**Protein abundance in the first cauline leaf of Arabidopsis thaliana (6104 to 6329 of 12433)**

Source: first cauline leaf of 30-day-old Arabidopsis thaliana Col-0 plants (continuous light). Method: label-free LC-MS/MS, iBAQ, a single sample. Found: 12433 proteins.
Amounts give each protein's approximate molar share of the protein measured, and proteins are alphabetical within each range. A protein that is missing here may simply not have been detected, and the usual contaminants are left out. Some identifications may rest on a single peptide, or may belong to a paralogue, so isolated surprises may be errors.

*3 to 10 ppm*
AAA1 (Katanin p60 ATPase-containing subunit A1) [Q9SEX2]; AAE2 (Isovalerate--CoA ligase AAE2) [Q9SEY5]; ABCC2 (ABC transporter C family member 2) [Q42093]; ABCF5 (ABC transporter F family member 5) [Q9LV93]; AFB3 (Protein AUXIN SIGNALING F-BOX 3) [Q9LPW7]; AGD14 (Probable ADP-ribosylation factor GTPase-activating protein AGD14) [Q8RXE7]; AHL10 (AT-hook motif nuclear-localized protein 10) [O22812]; ARAC1 (Rac-like GTP-binding protein ARAC1) [Q38902]; ARC5 (Dynamin-like protein ARC5) [Q84N64]; ARO1 [AT4G34940]; ARR15 (Two-component response regulator ARR15) [Q7G8V2]; At1g06960 (U2 small nuclear ribonucleoprotein B'' 2) [Q8H1S6]; At1g07830 (Large ribosomal subunit protein uL29m) [AT1G07830]; At1g14890 (Plant invertase/pectin methylesterase inhibitor superfamily protein) [AT1G14890]; At1g15470 (Serine-threonine kinase receptor-associated protein) [AT1G15470]; At1g16445 (tRNA (mnm(5)s(2)U34)-methyltransferase, chloroplastic) [Q8GUP2]; At1g19370 (F18O14.9) [AT1G19370]; At1g19860 (Zinc finger CCCH domain-containing protein 6) [Q56XU4]; At1g23960 (UPF0725 protein At1g23960) [Q8RXM6]; At1g27020 (2-oxoadipate dioxygenase/decarboxylase) [AT1G27020]; At1g28670 (GDSL esterase/lipase At1g28670) [Q38894]; At1g31130 (Polyadenylate-binding protein 1-B-binding protein) [AT1G31130]; At1g42480 (TLR4 regulator/MIR-interacting MSAP protein) [AT1G42480]; At1g43860 (At1g43860) [AT1G43860]; At1g44770 (At1g44770) [AT1G44770].
At1g62730 (At1g62730) [AT1G62730]; At1g62850 (Class I peptide chain release factor) [AT1G62850]; At1g65010 (Putative WEB family protein At1g65010, chloroplastic) [F4I8B9]; At1g72170 (MICOS complex subunit Mic10) [AT1G72170]; At1g74300 (Alpha/beta-Hydrolases superfamily protein) [AT1G74300]; At1g75130 (Putative cytochrome P450) [AT1G75130]; At1g75980 (Single hybrid motif superfamily protein) [AT1G75980]; At1g76460 (AT1G76460 protein) [AT1G76460]; AT2G01710; At2g04570 (GDSL esterase/lipase At2g04570) [Q9SJB4]; At2g12400 (Uncharacterized protein At2g12400) [AT2G12400]; At2g18400 (Putative ribosomal protein L6) [AT2G18400]; At2g19130 (G-type lectin S-receptor-like serine/threonine-protein kinase At2g19130) [O64477]; At2g23540 (GDSL esterase/lipase At2g23540) [O80470]; At2g25270 (Uncharacterized protein At2g25270) [AT2G25270]; At2g27900 (AT2G27900 protein) [AT2G27900]; At2g30710 (Expressed protein) [AT2G30710]; At2g37460 (WAT1-related protein At2g37460) [Q9ZUS1]; At2g40800 ((thale cress) hypothetical protein) [AT2G40800]; At2g41250 (Haloacid dehalogenase-like hydrolase (HAD) superfamily protein) [AT2G41250]; At2g46220 (NTF2-like domain-containing protein) [AT2G46220]; At2g46320 (Mitochondrial substrate carrier family protein) [AT2G46320]; At2g46780 (RRM domain-containing protein) [AT2G46780]; At3g03090 (D-xylose-proton symporter-like 1) [Q8L6Z8]; At3g07030 (Alba DNA/RNA-binding protein) [AT3G07030].
At3g07690 (Glycerol-3-phosphate dehydrogenase [NAD(+)] At3g07690, cytosolic) [Q9S785]; At3g09100 (mRNA guanylyltransferase) [AT3G09100]; AT3G12915; At3g15940 (Glycosyl transferase family 1 domain-containing protein) [AT3G15940]; At3g16200 (DNA-directed RNA polymerase subunit beta) [AT3G16200]; At3g17365 (S-adenosyl-L-methionine-dependent methyltransferases superfamily protein) [AT3G17365]; At3g21390 (Mitochondrial thiamine diphosphate carrier 1) [Q8RXZ9]; At3g24530 (AAA-type ATPase family protein / ankyrin repeat family protein) [AT3G24530]; At3g25470 (RNA-binding S4 domain-containing protein) [AT3G25470]; At3g29130 (KxDL motif protein) [AT3G29130]; At3g44020 (Uncharacterized protein) [AT3G44020]; At3g50280 (Uncharacterized acetyltransferase At3g50280) [Q9SND9]; At3g58180 (Deoxyhypusine hydroxylase) [Q94JW0]; At3g62080 (Uncharacterized protein At3g62080) [AT3G62080]; At4g01935 (Insulin-induced protein) [AT4G01935]; At4g08960 (Serine/threonine-protein phosphatase 2A activator) [AT4G08960]; At4g10730 (Uncharacterized protein AT4g10730) [AT4G10730]; At4g15955 (Alpha/beta-Hydrolases superfamily protein) [AT4G15955]; At4g17650 ((thale cress) hypothetical protein) [AT4G17650]; At4g18070 (AT4G18070 protein) [AT4G18070]; At4g20330 (Transcription initiation factor IIE subunit beta) [AT4G20330]; At4g21770 (RNA pseudouridine synthase 6, chloroplastic) [Q9SVS0]; At4g24430 (Rhamnogalacturonate lyase family protein) [AT4G24430]; At4g25180 (At4g25180) [AT4G25180]; At4g25940 (Putative clathrin assembly protein At4g25940) [Q8VYT2].
At4g30600 (AT4g30600/F17I23_60) [AT4G30600]; At4g31080 (Lunapark zinc ribbon domain-containing protein) [AT4G31080]; At4g33180 (Alpha/beta-Hydrolases superfamily protein) [AT4G33180]; At4g34220 (Receptor protein kinase-like protein At4g34220) [Q94C77]; At4g36960 (RRM domain-containing protein) [AT4G36960]; At4g37300 ((thale cress) hypothetical protein) [AT4G37300]; At4g38890 (tRNA-dihydrouridine(47) synthase [NAD(P)(+)]-like) [Q9T0J6]; At5g08440 (Transmembrane protein) [AT5G08440]; At5g09270 ((thale cress) hypothetical protein) [AT5G09270]; At5g10290 (Probable LRR receptor-like serine/threonine-protein kinase At5g10290) [C0LGT1]; At5g19500 (At5g19500) [AT5G19500]; At5g19590 ((thale cress) hypothetical protein) [AT5G19590]; At5g20050 (Probable receptor-like protein kinase At5g20050) [Q94C25]; At5g20670 (At5g20670) [AT5G20670]; At5g22040 (At5g22040) [AT5G22040]; At5g24840 (tRNA (guanine-N(7)-)-methyltransferase) [Q8GXB7]; At5g27330 ((thale cress) hypothetical protein) [AT5G27330]; At5g35200 (Putative clathrin assembly protein At5g35200) [Q9LHS0]; At5g36290 (GDT1-like protein 3) [Q93Y38]; At5g38900 (DSBA-like thioredoxin domain-containing protein) [AT5G38900]; At5g41330 (BTB/POZ domain-containing protein At5g41330) [Q9FN67]; At5g41870 (At5g41870) [AT5G41870]; At5g44600 (S-adenosyl-L-methionine-dependent methyltransferases superfamily protein) [AT5G44600]; At5g45960 (GDSL esterase/lipase At5g45960) [Q9FJ40]; At5g49400 ((thale cress) hypothetical protein) [AT5G49400].
At5g54855 (AT1g27100/T7N9_16) [AT5G54855]; At5g58190 (YTH domain-containing family protein) [AT5G58190]; At5g59610 (Uncharacterized protein At5g59610) [AT5G59610]; AT5G63060; At5g65205 (AT5g10050/T31P16_40) [AT5G65205]; At5g65960 (Uncharacterized protein) [AT5G65960]; At5g66910 (Probable disease resistance protein At5g66910) [Q9FKZ0]; CAF1-10 (Probable CCR4-associated factor 1 homolog 10) [Q9LEU4]; CAMTA6 (Calmodulin-binding transcription activator 6) [Q9LSP8]; CAT8 (Cationic amino acid transporter 8, vacuolar) [Q9SHH0]; CAT9 (Cationic amino acid transporter 9, chloroplastic) [Q9C5D6]; CBL10 (Calcineurin B-like protein 10) [Q7FRS8]; CBP60C (Calmodulin-binding protein 60 C) [C0SV51]; CCS1 (Cytochrome c biogenesis protein CCS1, chloroplastic) [Q9XIA4]; CHX6b (Cation/H(+) antiporter 6B) [P0CG16]; CRK8 (CDPK-related kinase 8) [Q9FX86]; CYP63 (Peptidyl-prolyl cis-trans isomerase CYP63) [Q9LY75]; CYP71B13 (Cytochrome P450 71B13) [P58050]; CYP71B19 (Cytochrome P450 71B19) [Q9LTM4]; CYP86A8 (Cytochrome P450 86A8) [O80823]; DYW7 (Pentatricopeptide repeat-containing protein At1g19720) [Q9FXH1]; EIN2 (Ethylene-insensitive protein 2) [Q9S814]; ELP5 (Elongator complex protein 5) [F4IQJ2]; EMB2769 [AT3G13200]; ENDO4 (Endonuclease 4) [F4JJL0].
ENDO5 (Endonuclease 5) [F4JJL3]; ENY (Zinc finger protein ENHYDROUS) [Q9LVQ7]; EPSIN3 (Clathrin interactor EPSIN 3) [Q93YP4]; ESP3 (Pre-mRNA-splicing factor ATP-dependent RNA helicase DEAH1) [Q8VY00]; EXO70B1 (Exocyst complex component EXO70B1) [Q9FGH9]; FOLB2 (Dihydroneopterin aldolase 2) [Q9FM54]; FY (Flowering time control protein FY) [Q6NLV4]; GAUT7 (Probable galacturonosyltransferase 7) [Q9ZVI7]; GID1C (Gibberellin receptor GID1C) [Q940G6]; GLIP5 (GDSL esterase/lipase 5) [Q9SSA7]; GN (ARF guanine-nucleotide exchange factor GNOM) [Q42510]; GOS11 (Golgi SNAP receptor complex member 1-1) [Q9LMP7]; GPAT9 (Glycerol-3-phosphate acyltransferase 9) [Q8GWG0]; GYRBC (DNA gyrase subunit B, chloroplastic) [Q9SS38]; HDT1 (Histone deacetylase HDT1) [Q9FVE6]; HINT3 (Adenylylsulfatase HINT3) [F4K1R2]; HINT4 (Bifunctional adenosine 5'-phosphosulfate phosphorylase/adenylylsulfatase HINT4) [Q84VV6]; HMGB9 (High mobility group B protein 9) [Q9SGS2]; HRD1A (ERAD-associated E3 ubiquitin-protein ligase HRD1A) [Q9LW77]; HVA22A (HVA22-like protein a) [Q9S7V4]; IJ (Protein Iojap, chloroplastic) [Q9LDY9]; KIN7O (Kinesin-like protein KIN-7O) [F4J2K4]; LBD32 (LOB domain-containing protein 32) [O49651]; LIG1 (DNA ligase 1) [Q42572]; LIP2P (Octanoyltransferase LIP2p, chloroplastic) [Q948J9].
LSG1-1 (GTPase LSG1-1) [Q9SHS8]; LSG1-2 (GTPase LSG1-2) [Q9SJF1]; MAIL1 (Protein MAIN-LIKE 1) [Q9SK32]; MAMYB (Transcription factor MAMYB) [Q9ASQ2]; MAP1C (Methionine aminopeptidase 1C, chloroplastic/mitochondrial) [Q9FV51]; MBF1A (Multiprotein-bridging factor 1a) [Q9SJI8]; MES12 (Putative methylesterase 12, chloroplastic) [Q940H7]; MFDX1 (Adrenodoxin-like protein 1, mitochondrial) [Q9M0V0]; Mge1 (GrpE protein homolog 1, mitochondrial) [Q9FLP3]; MIP3 (Sec1 family domain-containing protein MIP3) [F4IP69]; MPK15 (Mitogen-activated protein kinase 15) [Q9C9U4]; MPK2 (Mitogen-activated protein kinase 2) [Q39022]; MPT2 (Mitochondrial phosphate carrier protein 2, mitochondrial) [Q9M2Z8]; MSI5 (WD-40 repeat-containing protein MSI5) [Q9SU78]; MSSP1 (Monosaccharide-sensing protein 1) [Q96290]; MUB1 (Membrane-anchored ubiquitin-fold protein 1) [Q9MAB9]; MVD2 (Diphosphomevalonate decarboxylase MVD2, peroxisomal) [F4JCU3]; NDT1 (Nicotinamide adenine dinucleotide transporter 1, chloroplastic) [O22261]; NDX1 (Protein NEOXANTHIN-DEFICIENT 1) [Q8GWB2]; NPC1 (Non-specific phospholipase C1) [Q8L7Y9]; NRPC1 (DNA-directed RNA polymerase III subunit 1) [F4JXF9]; NUDT24 (Nudix hydrolase 24, chloroplastic) [P0C026]; NUDT9 (Nudix hydrolase 9) [Q8VYR2]; NUP1 (Nuclear pore complex protein NUP1) [Q9CAF4]; NUP107 (Nuclear pore complex protein NUP107) [Q8L748].
OXA1L (Mitochondrial inner membrane protein OXA1-like) [Q9SKD3]; PAE6 (Pectin acetylesterase 6) [Q84JS1]; PAPS1 (Nuclear poly(A) polymerase 1) [Q9LMT2]; PAT14 (Probable protein S-acyltransferase 14) [Q8VYP5]; PCO5 (Plant cysteine oxidase 5) [Q9LXT4]; PIN3 (Auxin efflux carrier component 3) [Q9S7Z8]; PMP22 (Peroxisomal membrane protein PMP22) [Q9ZS51]; POT4 (Potassium transporter 4) [Q9LD18]; PP2A3 (Serine/threonine-protein phosphatase PP2A-3 catalytic subunit) [Q07100]; PP2C42 (Probable protein phosphatase 2C 42) [Q0V7V2]; PP2C46 (Probable protein phosphatase 2C 46) [Q9SD12]; PPA4 (Soluble inorganic pyrophosphatase 4) [Q9LFF9]; PUB25 (U-box domain-containing protein 25) [Q9LT79]; PUX1 (Plant UBX domain-containing protein 1) [Q9LK22]; RER2 (Protein RETICULATA-RELATED 2, chloroplastic) [Q9C9Z3]; RFC2 (Replication factor C subunit 2) [Q9CAM7]; RGLG1 (E3 ubiquitin-protein ligase RGLG1) [Q9SS90]; RH42 (DEAD-box ATP-dependent RNA helicase 42) [Q8H0U8]; RH7 (DEAD-box ATP-dependent RNA helicase 7) [Q39189]; RHG1A (Probable E3 ubiquitin-protein ligase RHG1A) [Q9FMM4]; RNC1 (Ribonuclease III domain-containing protein RNC1, chloroplastic) [Q9SZV0]; RPA2B (Replication protein A 32 kDa subunit B) [Q8LFJ8]; RPS26A (Small ribosomal subunit protein eS26y) [P49206]; rsgA (Small ribosomal subunit biogenesis GTPase RsgA 1, mitochondrial) [Q4V399]; RTM1 (Protein RESTRICTED TEV MOVEMENT 1) [Q9SE37].
SCD2 (Coiled-coil domain-containing protein SCD2) [Q8RWD5]; SCL3 (Scarecrow-like protein 3) [Q9LPR8]; SCYL2B (SCY1-like protein 2 B) [Q9C9H8]; SERK4 (Somatic embryogenesis receptor kinase 4) [Q9SKG5]; SLAH2 (S-type anion channel SLAH2) [Q9ASQ7]; SPK1 (Guanine nucleotide exchange factor SPIKE 1) [Q8SAB7]; SWAP1 (SUPPRESSOR-OF-WHITE-APRICOT/SURP RNA-binding domain containing protein 1) [O49570]; SYD (Chromatin structure-remodeling complex protein SYD) [F4IHS2]; TBL24 (Protein trichome birefringence-like 24) [Q8H1R3]; TET3 (Tetraspanin-3) [Q9M1E7]; TNO1 (Trans-Golgi network-localized SYP41-interacting protein 1) [F4I9A2]; TOR1 (Microtubule-associated protein TORTIFOLIA1) [Q9T041]; UBC6 (Ubiquitin-conjugating enzyme E2 6) [P42750]; UBP5 (Ubiquitin carboxyl-terminal hydrolase 5) [O22207]; UPS2 (Ureide permease 2) [Q9ZQ89]; VIP4 (Protein LEO1 homolog) [Q9FNQ0]; VP22-1 (Vacuolar protein sorting-associated protein 22 homolog 1) [Q5M759]; VPS2.3 (Vacuolar protein sorting-associated protein 2 homolog 3) [Q941D5]; VPS25 (Vacuolar protein sorting-associated protein 25) [Q8VZC9]; WRKY6 (WRKY transcription factor 6) [Q9C519]; XI-H (Myosin-14) [F4JM19]; XPO1B (Protein EXPORTIN 1B) [F4IZR5]; XRCC4 (DNA repair protein XRCC4) [Q682V0]; XTH22 (Xyloglucan endotransglucosylase/hydrolase protein 22) [Q38857]; XTH23 (Probable xyloglucan endotransglucosylase/hydrolase protein 23) [Q38910].
YLMG1-1 (YlmG homolog protein 1-1, chloroplastic) [Q9SRS3].